## Early milk lipids of mouse dams with fatty liver disease and resilient litters versus control dams

Dams with metabolic dysfunction-associated steatotic liver disease (MASLD), whose litters were classified as resilient, were compared with healthy control dams. The study links maternal MASLD to a shortfall of ketone bodies in nursing pups and to later memory problems, which some litters escape. Milk from lactation days 1 to 3 was pooled per dam and lipids were profiled by reversed-phase LC-MS.

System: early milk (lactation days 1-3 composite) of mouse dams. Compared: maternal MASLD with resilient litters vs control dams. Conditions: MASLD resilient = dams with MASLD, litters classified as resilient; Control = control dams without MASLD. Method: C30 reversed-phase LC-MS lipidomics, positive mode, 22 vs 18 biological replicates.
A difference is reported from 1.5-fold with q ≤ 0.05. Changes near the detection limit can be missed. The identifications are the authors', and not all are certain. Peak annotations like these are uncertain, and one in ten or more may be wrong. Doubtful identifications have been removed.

Of 401 compounds compared, 10 were higher and 9 lower in “MASLD resilient” than in “Control”.

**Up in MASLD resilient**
- TG 12:0_14:0_14:1 — 2.3×, 22/22 agree
- PS 18:1_18:1 — 2×, 22/22 agree
- TG 16:1_18:0_20:4 — 1.7×, 22/22 agree
- TG 16:1_18:0_18:1 — 1.7×, 21/22 agree
- DG 16:0_18:1 — 1.6×, 21/21 agree
- TG 18:1_18:1_22:6 — 1.6×, 19/22 agree
- TG 16:1_18:1_18:2 — 1.6×, 21/22 agree
- LPE 12:0 — 1.6×, 21/21 agree
- Desmosterol — 1.5×, 22/22 agree
- TG 10:0_10:0_18:2 — 1.5×, 22/22 agree

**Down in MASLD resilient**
- TG 18:0_18:1_18:3 — 5.2×, 19/19 agree
- Cer 18:1;O2/18:0 — 2.2×, 20/21 agree
- DG 8:0_18:2 — 2×, 22/22 agree
- DG 12:0_18:3 — 1.8×, 21/22 agree
- TG 14:0_18:1_18:2 — 1.7×, 21/22 agree
- TG 8:0_16:0_16:1 — 1.6×, 22/22 agree
- HexCer 18:2;O2/18:0 — 1.6×, 22/22 agree
- LPC 22:0 — 1.6×, 22/22 agree
- DG 8:0_16:0 — 1.5×, 22/22 agree

Most changes are below twofold and span triacylglycerols, diacylglycerols, ceramides and a sterol. TG 18:0_18:1_18:3 shows the largest drop, about fivefold. Desmosterol, a cholesterol precursor, is modestly higher.